== Small molecules detected by negative-mode LC-MS in size-exclusion fractions of Arabidopsis thaliana cell-culture lysate ==

Cultured Arabidopsis thaliana cells were lysed under native conditions, and the soluble fraction was separated by size-exclusion chromatography so that protein complexes spread across fractions by size. Small molecules in each fraction were extracted and identified by reversed-phase LC-MS in negative ion mode against a library of authentic standards. A small molecule found in fractions that also hold large proteins may be bound to a protein, because free metabolites would otherwise elute much later. Co-elution of a metabolite with a protein suggests, but does not prove, an interaction.

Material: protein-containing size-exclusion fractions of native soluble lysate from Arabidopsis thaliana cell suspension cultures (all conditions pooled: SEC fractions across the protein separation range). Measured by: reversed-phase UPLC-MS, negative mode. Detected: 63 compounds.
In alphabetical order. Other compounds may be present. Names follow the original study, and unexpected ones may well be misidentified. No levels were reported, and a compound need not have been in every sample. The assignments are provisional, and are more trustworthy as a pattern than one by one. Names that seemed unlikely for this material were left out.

2',3'-Cyclic GMP
2-Oxoglutaric acid
3-Hydroxydecanoic acid
4-Hydroxycinnamic acid
4-Hydroxyphenyllactic acid
Adenosine 5'-phosphosulfate
ADP
Ala-Ala
Ala-Asp
Ala-Gln
Ala-Glu
Allantoic acid
Arginine
Ascorbic acid
Asn-Met
Asp-His
Asparagine
Benzyl beta-D-glucopyranoside
CDP-ethanolamine
Citramalic acid
CMP
Cytidine
Cytidine 2',3'-cyclic phosphate
dCMP
Dehydroascorbic acid
dTMP
FAD
FMN
Galactonic acid
Galacturonic acid
Gallic acid
GDP
Glu-Ala
Glu-Gln
Glucaric acid
Gluconic acid
Glucuronic acid
Glutamic acid
Glycerol 3-phosphate
GMP
His-Asp
Histidine
Inosine
Leu-Phe
Malic acid
Megastigmane glucoside
Met-Asn
N-Acetylmethionine
N-Acetyltryptophan
NADH
NADP+
Nicotinic acid
Pantothenic acid
Quinic acid
Shikimic acid
Suberic acid
Tartaric acid
Thymidine
UMP
Uric acid
Uridine
Val-Ser
Xanthosine

Several enzyme cofactors appear, among them FAD, FMN, NADH and NADP+, which fits binding to flavoproteins and dehydrogenases in the lysate. Nucleotides, organic acids of central metabolism and a handful of dipeptides are also present, along with pantothenic acid, the vitamin precursor of coenzyme A. This is a list of identifications without amounts, from a crude soluble fraction.